Title: Sphingosine

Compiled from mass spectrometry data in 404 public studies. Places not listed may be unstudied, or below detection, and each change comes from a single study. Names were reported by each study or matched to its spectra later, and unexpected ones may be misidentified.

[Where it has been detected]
• feces (Mus musculus); 35 studies
• blood serum (Mus musculus); 34 studies
• blood serum (Homo sapiens); 24 studies
• blood plasma (Homo sapiens); 23 studies
• feces (Homo sapiens); 22 studies
• liver (Mus musculus); 21 studies
• blood serum (Rattus norvegicus); 10 studies
• colon contents (Mus musculus); 9 studies
• cecal contents (Mus musculus); 8 studies
• brain (Mus musculus); 8 studies
• blood plasma (Mus musculus); 6 studies
• intestinal contents (Mus musculus); 5 studies
• cecal contents (Gallus gallus); 4 studies
• saliva (Homo sapiens); 4 studies
• hippocampus (Mus musculus); 4 studies
• heart (Mus musculus); 4 studies
• blood plasma (Rattus norvegicus); 4 studies
• feces (Rattus norvegicus); 4 studies
• blood serum (Sus scrofa); 4 studies
• blood serum (Bos taurus); 3 studies
• feces (Bos taurus); 3 studies
• breast milk (Homo sapiens); 3 studies
• gastrocnemius muscle (Mus musculus); 3 studies
• blood serum (Ovis aries); 3 studies
• blood plasma (Bos taurus); 2 studies
• blood serum (Capra hircus); 2 studies
• seminal plasma (Homo sapiens); 2 studies
• A549 cells (Homo sapiens); 2 studies
• AGS cells (Homo sapiens); 2 studies
• sputum (Homo sapiens); 2 studies
• cerebral cortex (Mus musculus); 2 studies
• lung (Mus musculus); 2 studies
• tumor-associated macrophages (Mus musculus); 2 studies
• colon (Mus musculus); 2 studies
• RAW264.7 cells (Mus musculus); 2 studies
• kidney (Mus musculus); 2 studies
• quadriceps muscle (Mus musculus); 2 studies
• liver (Oncorhynchus mykiss); 2 studies
• liver (Rattus norvegicus); 2 studies
• biceps femoris muscle (Sus scrofa); 2 studies
• blood plasma (Sus scrofa); 2 studies
• feces (Sus scrofa); 2 studies
• intestinal contents (Acrossocheilus fasciatus); 1 study
• skin (Ahaetulla prasina); 1 study
• jejunal contents (Anas platyrhynchos); 1 study
• feces (Andrias davidianus); 1 study
• larva (Anisakis simplex); 1 study
• whole body (Anopheles coluzzii with Plasmodium falciparum); 1 study
• abdomen (Apis mellifera); 1 study
• liver (Aquarana catesbeiana); 1 study
• BmN cells (Bombyx mori); 1 study
• lung (Bos grunniens); 1 study
• liver (Bos grunniens); 1 study
• milk (Bos taurus); 1 study
• jejunal contents (Bos taurus); 1 study
• rectal contents (Bos taurus); 1 study
• colostrum (Bos taurus); 1 study
• mammary gland (Bos taurus); 1 study
• rumen fluid (Bos taurus); 1 study
• mammary epithelial cells (Bos taurus); 1 study
• ovary (Canis lupus familiaris); 1 study
• blood serum (Canis lupus familiaris); 1 study
• rectal contents (Capra hircus); 1 study
• rumen fluid (Capra hircus); 1 study
• ovary (Capra hircus); 1 study
• uterus (Capra hircus); 1 study
• antler tip mesenchyme (Cervus nippon); 1 study
• intestinal contents (Cyprinus carpio); 1 study
• carcass (Drosophila melanogaster); 1 study
• head (Drosophila melanogaster); 1 study
• whole body (Drosophila melanogaster); 1 study
• liver (Eleutheronema tetradactylum); 1 study
• intestine (Eleutheronema tetradactylum); 1 study
• epidermis (Epinephelus fuscoguttatus x Epinephelus lanceolatus); 1 study
• blood serum (Felis catus); 1 study
• feces (Felis catus); 1 study
• lung (Gallus gallus); 1 study
• lung (Gallus gallus with Avian orthoavulavirus 1); 1 study
• blood plasma (Gallus gallus); 1 study
• blood plasma (Gallus gallus with Mycoplasma synoviae); 1 study
• blood serum (Gallus gallus); 1 study
• cecum (Gallus gallus); 1 study
• jejunal contents (Gallus gallus); 1 study
• liver (Gallus gallus); 1 study
• subcutaneous adipose tissue (Gallus gallus domesticus); 1 study
• HEK293 cells (Homo sapiens); 1 study
• liver (Homo sapiens); 1 study
• HONE-1 cells (Homo sapiens); 1 study
• T47D cells (Homo sapiens); 1 study
• MT-4 cells (Homo sapiens); 1 study
• colorectal tumor (Homo sapiens); 1 study
• HepG2 cells (Homo sapiens); 1 study
• NCI-H2452 cells (Homo sapiens); 1 study
• nasal lavage fluid (Homo sapiens); 1 study
• vagina (Homo sapiens); 1 study
• HCT116 cells (Homo sapiens); 1 study
• bronchoalveolar lavage fluid (Homo sapiens); 1 study
• colostrum (Homo sapiens); 1 study
• breast cancer cell lines (Homo sapiens); 1 study
• stomach (Homo sapiens); 1 study
• diabetic foot ulcer (Homo sapiens with Staphylococcus aureus); 1 study
• colon (Homo sapiens); 1 study
• HEK293T cells (Homo sapiens); 1 study
• left atrial appendage (Homo sapiens); 1 study
• monocytes (Homo sapiens); 1 study
• thrombus (Homo sapiens); 1 study
• skin fibroblasts (Homo sapiens); 1 study
• tear fluid (Homo sapiens); 1 study
• platelets (Homo sapiens); 1 study
• N/TERT-1 cells (Homo sapiens); 1 study
• A549 cells (Homo sapiens with Alphainfluenzavirus influenzae); 1 study
• kidney (Homo sapiens); 1 study
• vitreous humor (Homo sapiens); 1 study
• biliary organoids (Homo sapiens); 1 study
• gastric cancer cell lines (Homo sapiens); 1 study
• AGS cells (Homo sapiens with Helicobacter pylori); 1 study
• AGS cells (Homo sapiens with Helicobacter pylori with Latilactobacillus sakei); 1 study
• corneal epithelial cells (Homo sapiens); 1 study
• corneal epithelial cells (Homo sapiens with Panax notoginseng); 1 study
• breast (Homo sapiens); 1 study
• bronchial epithelial lining fluid (Homo sapiens); 1 study
• Ramos cells (Homo sapiens); 1 study
• PC-3M cells (Homo sapiens); 1 study
• skin (Homo sapiens); 1 study
• patient-derived xenograft tumor (Homo sapiens with Mus musculus); 1 study
• breast tumor (Homo sapiens); 1 study
• meconium (Homo sapiens); 1 study
• leukocytes (Homo sapiens); 1 study
• oropharynx (Homo sapiens); 1 study
• uterine fluid (Homo sapiens); 1 study
• semen (Homo sapiens); 1 study
• MCF-7 cells (Homo sapiens); 1 study
• MDA-MB-231 cells (Homo sapiens); 1 study
• activated T cells (Homo sapiens); 1 study
• glioblastoma xenograft (Homo sapiens with Mus musculus); 1 study
• nasal mucus (Homo sapiens); 1 study
• H9 embryonic stem cells (Homo sapiens); 1 study
• regulatory T cells (Homo sapiens); 1 study
• colorectum (Homo sapiens); 1 study
• OVCAR-8 cells (Homo sapiens); 1 study
• pancreas (Homo sapiens); 1 study
• Panc 10.05 cells (Homo sapiens); 1 study
• monocyte-derived macrophages (Homo sapiens with Mycobacterium tuberculosis); 1 study
• ISE6 cells (Ixodes scapularis); 1 study
• ISE6 cells (Ixodes scapularis with Anaplasma phagocytophilum); 1 study
• ISE6 cells (Ixodes scapularis with Borrelia burgdorferi); 1 study
• ISE6 cells (Ixodes scapularis with Rickettsia buchneri); 1 study
• cultured cells (Komagataella phaffii); 1 study
• intestinal contents (Larimichthys crocea); 1 study
• colon (Macaca fascicularis); 1 study
• intestinal contents (Micropterus salmoides); 1 study
• duodenal contents (Mus musculus); 1 study
• jejunal contents (Mus musculus); 1 study
• ileal contents (Mus musculus); 1 study
• sperm (Mus musculus); 1 study
• testis (Mus musculus); 1 study
• B16 cells (Mus musculus); 1 study
• oral squamous cell carcinoma (Mus musculus); 1 study
• femur (Mus musculus); 1 study
• feces (Mus musculus with Rhizopus microsporus); 1 study
• hepatocellular carcinoma (Mus musculus); 1 study
• jejunum (Mus musculus); 1 study
• medial prefrontal cortex (Mus musculus); 1 study
• BV-2 cells (Mus musculus); 1 study
• frontal lobe (Mus musculus); 1 study
• 4T1 tumor (Mus musculus); 1 study
• MSIE cells (Mus musculus); 1 study
• intestine (Mus musculus); 1 study
• liver tumor (Mus musculus); 1 study
• colorectal tumor (Mus musculus); 1 study
• gut contents (Mus musculus); 1 study
• intestinal contents (Mus musculus with Escherichia coli); 1 study
• stomach (Mus musculus); 1 study
• epididymal white adipose tissue (Mus musculus); 1 study
• skeletal muscle (Mus musculus); 1 study
• visceral white adipose tissue (Mus musculus); 1 study
• CD8-positive T cells (Mus musculus); 1 study
• embryonic stem cells (Mus musculus); 1 study
• prostate (Mus musculus); 1 study
• placenta (Mus musculus); 1 study
• fetal serum (Mus musculus); 1 study
• embryonic fibroblasts (Mus musculus); 1 study
• macrophages (Mus musculus); 1 study
• striatum (Mus musculus); 1 study
• colon contents (Mus musculus with Trichinella spiralis); 1 study
• alveolar macrophages (Mus musculus); 1 study
• bone marrow stromal cells (Mus musculus); 1 study
• bone marrow monocytes (Mus musculus); 1 study
• blood plasma (Oryctolagus cuniculus); 1 study
• abdominal aorta (Oryctolagus cuniculus); 1 study
• blood plasma (Ovis aries); 1 study
• feces (Ovis aries); 1 study
• feces (Panthera tigris altaica); 1 study
• esophagus (Rattus norvegicus); 1 study
• colon (Rattus norvegicus); 1 study
• cecal content (Rattus norvegicus); 1 study
• lung (Rattus norvegicus); 1 study
• myocardium (Rattus norvegicus); 1 study
• intestinal contents (Rattus norvegicus); 1 study
• left ventricle (Rattus norvegicus); 1 study
• INS-1 cells (Rattus norvegicus); 1 study
• hepatocytes (Rattus norvegicus); 1 study
• hippocampus (Rattus norvegicus); 1 study
• liver (Silurus meridionalis); 1 study
• intestinal contents (Siniperca chuatsi); 1 study
• immature Sertoli cells (Sus scrofa); 1 study
• oocytes (Sus scrofa); 1 study
• Sertoli cells (Sus scrofa); 1 study
• cervix (Sus scrofa); 1 study
• endometrium (Sus scrofa); 1 study
• colon contents (Sus scrofa); 1 study
• sausage (Sus scrofa); 1 study
• heart (Sus scrofa); 1 study
• ileum (Sus scrofa); 1 study
• jejunal contents (Sus scrofa); 1 study
• feces (Taeniopygia guttata); 1 study
• larva (Thitarodes xiaojinensis with Ophiocordyceps sinensis); 1 study
• feces (Trachemys scripta elegans); 1 study
• facial skin (microbial community with Mus musculus); 1 study

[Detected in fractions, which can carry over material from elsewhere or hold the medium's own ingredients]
• duodenum, mucus (Camelus bactrianus); 1 study
• jejunum, mucus (Camelus bactrianus); 1 study
• ileum, mucus (Camelus bactrianus); 1 study
• urine, extracellular vesicles (Homo sapiens); 1 study
• gastric cancer organoids, culture medium (Homo sapiens); 1 study

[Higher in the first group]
• human EDTA blood plasma from adults in HLA-identical sibling stem cell transplant pairs | acute GVHD onset vs no GVHD (day 90), allogeneic stem cell transplant recipients | 1.5-fold (n=26)
• blood serum of male C57BL/6 mice | ochratoxin A vs vehicle | 2.5-fold (n=6)
• blood serum of LPS-treated mice | high-fat diet vs normal diet, both with LPS | 1.7-fold (n=6)
• serum of adult COVID-19 patients without major comorbidities | fatal vs asymptomatic COVID-19 | 1.9-fold (n=16)
• splenic CD8+ T cells from 8-week-old C57BL/6J mice, cultured in vitro | 48 h activation vs naive (0 h) | 2.5-fold (n=3)
• splenic CD8+ T cells from 8-week-old C57BL/6J mice, cultured in vitro | 96 h after activation vs naive (0 h) | 5.1-fold (n=3)
• colonic contents of mice | antibiotic cocktail vs none, both with DHA | 2-fold (n=6)
• colonic contents of mice | vancomycin vs none, both with DHA | 2-fold (n=6)
• feces of mice | control purified diet vs chow | 5.5-fold (n=5)
• feces of male C57BL/6N mice | 1% mucin in drinking water (1 month) vs normal water | 3.2-fold (n=5)
• feces of mice | non-absorbable antibiotics vs saline, both after total lung irradiation | 4.3-fold (n=6)
• colonic feces of Sprague-Dawley rats | podophyllotoxin vs control | 110-fold (n=7)
• kidney of adult male C57BL/6 mice | unilateral ischemia-reperfusion vs sham surgery (day 10) | 2.4-fold (n=4)
• left kidneys of male C57BL/6J mice | unilateral ureteral obstruction (14 days) vs sham, proximal tubule Insig1 knockout | 1.5-fold (n=5)
• liver of mice after hepatic ischemia-reperfusion | Btg2 knockout vs wild type, both after hepatic ischemia-reperfusion | 1.6-fold (n=5)
• liver of mice | high-fat diet vs control diet | 1.5-fold (n=3)
• nasal lavage fluid of children | Henoch-Schonlein purpura vs healthy | 2.3-fold (n=20)
• pancreatic tissue from patients with pancreatic ductal adenocarcinoma | PDAC tumor vs non-tumor pancreatic tissue | 1.7-fold (n=33)
• dorsolateral prostate lobes of 24-week-old FVB mice | Hi-MYC vs wild type, both on control diet | 1.9-fold (n=6)
• dorsolateral prostate lobes of 24-week-old FVB mice | Hi-MYC vs wild type, both on high-fat diet | 1.8-fold (n=6)
• quadriceps muscle of adult male C57BL/6NTac mice | clenbuterol (5 days) vs regular water, both 60 min after i.p. glucose | 1.7-fold (n=7)

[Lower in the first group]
• human A549 lung adenocarcinoma cells | influenza A H1N1 (WSN) infection vs mock | 2.1-fold (n=6)
• mouse B16 melanoma cells | DFMO vs untreated | 1.8-fold (n=7)
• blood serum of male C57BL/6 mice | A. muciniphila and L. johnsonii extracellular vesicles vs none, both with ochratoxin A | 1.9-fold (n=6)
• colorectal tumours of AOM/DSS-treated female C57BL/6J mice | Faecalibacterium prausnitzii plus Peptostreptococcus stomatis vs no bacterial intervention | 2.2-fold (n=3)
• feces of mice | ketogenic diet vs control purified diet | 4.3-fold (n=5)
• feces of female C57BL/6J mice | antibiotic treatment vs untreated | 2.8-fold (n=8)
• human Hep-G2 hepatoblastoma cells | phenanthrene-9,10-dione (2 h) vs DMSO vehicle | 2.7-fold (n=4)
• human Hep-G2 hepatoblastoma cells | FCCP (2 h) vs DMSO vehicle | 6.8-fold (n=4)
• liver of adult male wild toad-headed lizards (Phrynocephalus vlangalii) | high altitude (4250 m) vs low altitude (2960 m) population | 1.5-fold (n=10)
• liver of 90-week-old Rhode Island Red hens | mild to moderate hepatic steatosis vs healthy liver | 2.3-fold (n=7)
• rumen fluid of lactating Holstein cows vs rumen fluid of Holstein growing heifers | lactating cows vs growing heifers, normal period | 1.6-fold (n=6)
• seminal plasma of men | gonadotropin-treated idiopathic hypogonadotropic hypogonadism vs healthy | 1.5-fold (n=13)